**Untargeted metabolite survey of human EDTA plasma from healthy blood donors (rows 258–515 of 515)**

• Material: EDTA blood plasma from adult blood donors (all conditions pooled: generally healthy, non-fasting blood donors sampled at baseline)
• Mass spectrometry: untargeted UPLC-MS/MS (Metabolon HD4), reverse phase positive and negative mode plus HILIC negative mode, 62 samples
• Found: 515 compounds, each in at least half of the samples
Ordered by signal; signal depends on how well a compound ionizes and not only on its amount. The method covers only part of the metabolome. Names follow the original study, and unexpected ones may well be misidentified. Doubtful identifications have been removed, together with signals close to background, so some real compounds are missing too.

258. LPC 17:0
259. LPC P-16:0 (tentative)	detected in 61 of 62
260. PC P-16:0/18:1 (tentative)
261. LPC 18:3 (tentative)
262. MG 18:3	detected in 57 of 62
263. Imidazolelactic acid
264. CAR 18:0
265. Palmitoylethanolamide
266. Glycocholic acid
267. 2,3-Dihydroxyisovaleric acid
268. PE 18:0_22:6 (tentative)	detected in 61 of 62
269. LPE 18:1
270. Betonicine	detected in 46 of 62
271. Paraxanthine	detected in 61 of 62
272. Pregnane steroid monosulfate (tentative)
273. Ascorbic acid	detected in 51 of 62
274. Oleoyl ethanolamide
275. 4-Acetamidobutanoic acid
276. Epiandrosterone sulfate
277. LPC 20:2 (tentative)
278. 16-Hydroxyhexadecanoic acid
279. 1,2,3-Benzenetriol sulfate	detected in 60 of 62
280. PE 16:0_20:4 (tentative)
281. N-Acetylalanine
282. Mannitol or Sorbitol
283. Bilirubin (tentative)	detected in 61 of 62
284. Oxalic acid
285. N-Methylpipecolic acid	detected in 53 of 62
286. gamma-Glu-Gly	detected in 60 of 62
287. Homocitrulline	detected in 61 of 62
288. PI 18:0_20:4 (tentative)
289. CAR 14:0
290. Guaiacol sulfate
291. MG 22:6	detected in 60 of 62
292. PE P-18:0/22:6 (tentative)
293. 4-Vinylphenol sulfate
294. Isovalerylcarnitine
295. 3-Methoxycatechol sulfate	detected in 55 of 62
296. 2-Hydroxydecanoic acid
297. Glucuronic acid
298. LPE 20:3 (tentative)	detected in 59 of 62
299. LPE 16:0 (tentative)
300. 3-Methylcatechol sulfate	detected in 59 of 62
301. Arabitol or Xylitol
302. Allantoin
303. Urocanic acid
304. Octadecanedioic acid
305. LPA 20:4
306. 1-Methylnicotinamide
307. 1-Methyladenosine
308. Erythritol	detected in 59 of 62
309. Sarcosine
310. LPE 20:5 (tentative)	detected in 59 of 62
311. Phosphocholine
312. Taurochenodeoxycholic acid	detected in 54 of 62
313. Methyl glucopyranoside	detected in 61 of 62
314. Ergothioneine
315. 3-Hydroxyisovaleric acid
316. 3-Hydroxydodecanoic acid	detected in 60 of 62
317. 1-Methylxanthine	detected in 61 of 62
318. N-Acetylthreonine
319. 7-Methylxanthine	detected in 61 of 62
320. Orotic acid
321. 3-Methylxanthine
322. PE 16:0_18:1	detected in 57 of 62
323. 5alpha-Androstane-3beta,17beta-diol disulfate	detected in 58 of 62
324. Cyclo(Leu-Pro)
325. LPE 18:1 (tentative)	detected in 55 of 62
326. Eicosanedioic acid	detected in 59 of 62
327. 3-Hydroxydecanoic acid
328. N-Acetylasparagine
329. 2-Aminophenol sulfate	detected in 61 of 62
330. LPC O-16:0	detected in 44 of 62
331. 1,7-Dimethyluric acid
332. 1-Methylimidazoleacetic acid
333. Phenyllactic acid
334. LPC 20:1 (tentative)	detected in 58 of 62
335. SM 32:2;O2 (tentative)	detected in 61 of 62
336. Cholic acid	detected in 46 of 62
337. Pantothenic acid
338. PE 18:0_18:1	detected in 52 of 62
339. N-Acetylputrescine
340. N-Acetylcarnosine	detected in 61 of 62
341. Cys-Gly
342. Glycerol 3-phosphate
343. 2-Hydroxyisocaproic acid
344. Glycoursodeoxycholic acid	detected in 59 of 62
345. Azelaic acid
346. Hydrocinnamic acid	detected in 55 of 62
347. 4-Allylphenol sulfate
348. Taurolithocholic acid 3-sulfate	detected in 58 of 62
349. gamma-Glu-Val	detected in 59 of 62
350. Methyl 4-hydroxybenzoate sulfate	detected in 55 of 62
351. 3-Hydroxy-2-ethylpropionic acid
352. Hypotaurine
353. Isovaleric acid	detected in 50 of 62
354. 1,3,7-Trimethyluric acid	detected in 60 of 62
355. 4-Ethylphenyl sulfate
356. Adenine	detected in 57 of 62
357. 4-Hydroxyphenylpyruvic acid
358. 16alpha-Hydroxy-DHEA 3-sulfate	detected in 55 of 62
359. N-Acetylaspartic acid
360. 3-Hydroxyhippuric acid
361. N-Formylmethionine
362. N5-Acetylornithine
363. Methionine sulfone
364. S1P
365. Taurodeoxycholic acid	detected in 37 of 62
366. SM 18:1;O2/22:1 or SM 18:2;O2/22:0 or SM 16:1;O2/24:1 (tentative)
367. Galactonic acid	detected in 50 of 62
368. Cysteinylglycine disulfide	detected in 57 of 62
369. 3-Hydroxyoctanoic acid
370. Hexadecanedioic acid	detected in 61 of 62
371. Valeric acid	detected in 56 of 62
372. PI 18:0_18:2 (tentative)
373. Homostachydrine (tentative)	detected in 47 of 62
374. CAR 6:0	detected in 59 of 62
375. Dodecanedioic acid
376. 3-Ureidopropionic acid
377. S-Methylcysteine
378. Benzoic acid	detected in 39 of 62
379. 2-Hydroxy-3-methylpentanoic acid
380. O-Sulfotyrosine
381. Glutarylcarnitine	detected in 60 of 62
382. 4-Guanidinobutanoic acid	detected in 57 of 62
383. epsilon-(gamma-Glutamyl)lysine	detected in 60 of 62
384. Glycerophosphoethanolamine
385. Salicylic acid	detected in 56 of 62
386. Sphingosine	detected in 59 of 62
387. 4-Hydroxyhippuric acid
388. Tetradecanedioic acid	detected in 50 of 62
389. gamma-Glu-Thr (tentative)	detected in 61 of 62
390. 2-Furoylglycine	detected in 61 of 62
391. 2-Hydroxyoctanoic acid
392. Sucrose	detected in 58 of 62
393. 5-Acetylamino-6-formylamino-3-methyluracil	detected in 50 of 62
394. Pregnenolone sulfate	detected in 49 of 62
395. LPA 18:1	detected in 38 of 62
396. LPE 17:0 (tentative)	detected in 49 of 62
397. Thyroxine
398. Succinylcarnitine	detected in 57 of 62
399. 2-Pyrrolidinone	detected in 40 of 62
400. Glycolithocholic acid	detected in 52 of 62
401. 5-Hydroxylysine	detected in 58 of 62
402. gamma-Glu-Leu
403. N-Acetylglutamic acid	detected in 59 of 62
404. Kynurenic acid
405. Salicyluric acid	detected in 60 of 62
406. PE P-16:0/18:1 (tentative)	detected in 46 of 62
407. Isobutyrylglycine	detected in 54 of 62
408. Glycerophosphoinositol (tentative)	detected in 54 of 62
409. Gentisic acid	detected in 58 of 62
410. CAR 5:1	detected in 58 of 62
411. Taurocholic acid	detected in 49 of 62
412. Succinimide
413. Cystathionine	detected in 56 of 62
414. N-Palmitoylglycine	detected in 52 of 62
415. Dihydroorotic acid	detected in 61 of 62
416. 1-Methyluric acid	detected in 56 of 62
417. PC 14:0_14:0	detected in 47 of 62
418. gamma-Glu-His	detected in 59 of 62
419. gamma-Glu-Met	detected in 58 of 62
420. 3-Methyladipic acid	detected in 54 of 62
421. N2,N2-Dimethylguanosine	detected in 60 of 62
422. N-Acetylmethionine
423. N-Acetyl-beta-alanine	detected in 61 of 62
424. 2-Oxobutanoic acid	detected in 40 of 62
425. 3-Methoxytyrosine	detected in 58 of 62
426. Isovalerylglycine	detected in 51 of 62
427. Thymol sulfate	detected in 46 of 62
428. Phe-Phe	detected in 56 of 62
429. Ferulic acid 4-sulfate	detected in 59 of 62
430. Cortisol	detected in 60 of 62
431. Lanthionine	detected in 52 of 62
432. PI 16:0_18:2 (tentative)	detected in 60 of 62
433. 3-(3-Hydroxyphenyl)propanoic acid	detected in 47 of 62
434. Glutaric acid	detected in 58 of 62
435. Saccharin	detected in 41 of 62
436. 1,3-Dimethyluric acid	detected in 60 of 62
437. Pro-Gly	detected in 53 of 62
438. 4-Vinylguaiacol sulfate	detected in 51 of 62
439. Guanosine	detected in 60 of 62
440. 3-Methylglutarylcarnitine	detected in 54 of 62
441. Sphinganine	detected in 57 of 62
442. Quinolinic acid	detected in 53 of 62
443. 21-Hydroxypregnenolone disulfate	detected in 57 of 62
444. N-Acetylvaline
445. Cinnamoylglycine	detected in 55 of 62
446. Cortisone	detected in 57 of 62
447. gamma-Glu-Glu	detected in 54 of 62
448. 5-Methyluridine
449. Levulinic acid	detected in 45 of 62
450. gamma-CEHC	detected in 58 of 62
451. PI 16:0_20:4 (tentative)	detected in 54 of 62
452. C-Glycosyltryptophan
453. N-Acetyltaurine	detected in 60 of 62
454. 5alpha-Pregnane-3beta,20alpha-diol disulfate	detected in 40 of 62
455. N-Acetylphenylalanine
456. Sebacic acid	detected in 58 of 62
457. Biliverdin	detected in 55 of 62
458. Imidazoleacetic acid	detected in 53 of 62
459. Suberic acid	detected in 52 of 62
460. Phenylpyruvic acid	detected in 60 of 62
461. Hydroxybutyrylcarnitine (tentative)	detected in 41 of 62
462. 5'-Methylthioadenosine	detected in 50 of 62
463. 2-Aminoadipic acid	detected in 56 of 62
464. SM 38:1;O2 (tentative)	detected in 54 of 62
465. N-Acetylisoleucine	detected in 57 of 62
466. N6-Acetyllysine	detected in 61 of 62
467. Orotidine	detected in 60 of 62
468. Dihydrothymine	detected in 60 of 62
469. Ribitol	detected in 55 of 62
470. Ursodeoxycholic acid	detected in 37 of 62
471. Dopamine sulfate
472. N-Acetylhistidine	detected in 47 of 62
473. Eugenol sulfate	detected in 46 of 62
474. N-Acetylleucine	detected in 57 of 62
475. 6-Oxopiperidine-2-carboxylic acid	detected in 54 of 62
476. 5-Hydroxyhexanoic acid	detected in 50 of 62
477. gamma-Glu-Phe
478. 2-Acetamidophenol sulfate	detected in 41 of 62
479. Phenylacetic acid	detected in 40 of 62
480. 4-Hydroxyphenylacetic acid	detected in 36 of 62
481. Hydantoin-5-propionic acid	detected in 56 of 62
482. Pyroglutamylglutamine	detected in 60 of 62
483. LPC 20:0	detected in 37 of 62
484. Anandamide	detected in 47 of 62
485. p-Cresol glucuronide (tentative)	detected in 44 of 62
486. Vanillylmandelic acid	detected in 61 of 62
487. Adenosine	detected in 35 of 62
488. 2-Aminooctanoic acid	detected in 48 of 62
489. Hydroquinone sulfate	detected in 55 of 62
490. N-Acetyltryptophan	detected in 56 of 62
491. gamma-Glu-Tyr	detected in 61 of 62
492. N-Acetylneuraminic acid	detected in 50 of 62
493. Tiglylglycine	detected in 40 of 62
494. 5alpha-Pregnane-3beta,20beta-diol monosulfate	detected in 34 of 62
495. Maltose	detected in 37 of 62
496. delta-Tocopherol	detected in 32 of 62
497. Cysteinesulfinic acid	detected in 42 of 62
498. Propionylglycine	detected in 43 of 62
499. Etiocholanolone glucuronide	detected in 38 of 62
500. Uracil	detected in 33 of 62
501. 5-Hydroxyindoleacetic acid	detected in 39 of 62
502. o-Cresol sulfate	detected in 46 of 62
503. N6-Carbamoylthreonyladenosine	detected in 52 of 62
504. N-Acetyltyrosine	detected in 49 of 62
505. 4-Acetylphenol sulfate	detected in 47 of 62
506. Dihydroferulic acid	detected in 34 of 62
507. Umbelliferone sulfate	detected in 41 of 62
508. 3-(3-Hydroxyphenyl)propionic acid sulfate	detected in 37 of 62
509. Imidazolepropionic acid	detected in 33 of 62
510. 3-Hydroxysebacic acid	detected in 36 of 62
511. gamma-Glu-Ile (tentative)	detected in 43 of 62
512. Tyramine O-sulfate	detected in 33 of 62
513. 2-Aminoheptanoic acid	detected in 35 of 62
514. N-Acetylcitrulline	detected in 32 of 62
515. 3,7-Dimethyluric acid	detected in 33 of 62